**Effect of 5% NaCl on candidate compatible solutes in Brevibacterium epidermidis TRM83610**

Brevibacterium epidermidis TRM83610 is a halotolerant actinobacterium that grows from 0 to 15% NaCl. Cells grown for six days at 37 °C with 5% NaCl were compared with cells grown without added salt. A targeted LC-MS/MS panel quantified amino acids, betaine and acetylated amino acids that can serve as compatible solutes or as precursors of ectoine.

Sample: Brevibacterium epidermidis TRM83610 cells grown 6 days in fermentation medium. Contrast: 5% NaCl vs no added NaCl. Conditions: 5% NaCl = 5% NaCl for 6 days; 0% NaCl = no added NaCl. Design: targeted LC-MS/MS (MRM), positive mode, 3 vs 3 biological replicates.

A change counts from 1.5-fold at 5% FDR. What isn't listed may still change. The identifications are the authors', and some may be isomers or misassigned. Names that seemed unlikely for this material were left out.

Of 6 compounds tested, none was higher and 5 lower in “5% NaCl” than in “0% NaCl”.

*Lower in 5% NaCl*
* Aspartic acid — 9.2-fold, 3/3 agree
* Glutamic acid — 7.9-fold, 3/3 agree
* Glutamine — 6.2-fold, 3/3 agree
* Betaine — 5.7-fold, 3/3 agree
* N-Acetylornithine — 2.4-fold, 3/3 agree

Aspartic acid, glutamic acid and glutamine all fall under 5% NaCl, and betaine falls with them. Aspartate and glutamate are direct precursors of ectoine. Ectoine itself was not part of this panel.